== Phosphatidylcholine species in wild-type Caenorhabditis elegans treated with rifampicin plus psora-4 ==

Young adult wild-type N2 worms were given rifampicin and psora-4 together, or vehicle, for two days from day four of age, then harvested whole. Rifampicin is an antibiotic reported to extend worm lifespan. Psora-4 blocks Kv1.3-type potassium channels. Their combination was chosen as a synergistic pro-longevity treatment. Phosphatidylcholines were quantified by targeted LC-MS/MS.

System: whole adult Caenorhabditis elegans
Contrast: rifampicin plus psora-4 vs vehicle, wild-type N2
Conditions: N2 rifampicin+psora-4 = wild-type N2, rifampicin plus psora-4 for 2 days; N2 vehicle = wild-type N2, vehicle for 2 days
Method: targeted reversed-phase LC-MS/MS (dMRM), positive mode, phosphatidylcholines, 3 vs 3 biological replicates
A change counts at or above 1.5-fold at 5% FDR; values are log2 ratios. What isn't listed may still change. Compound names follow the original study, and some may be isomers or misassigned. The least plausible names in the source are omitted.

Of 13 compounds compared, 1 was higher and none lower in “N2 rifampicin+psora-4” than in “N2 vehicle”.

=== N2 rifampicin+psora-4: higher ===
compound,log2_fold_change,same_direction_in,q
PC 32:1,+0.7,3/3,0.05

Among the measured phosphatidylcholines, PC 32:1, a minor species, passed the test, rising about 1.6-fold.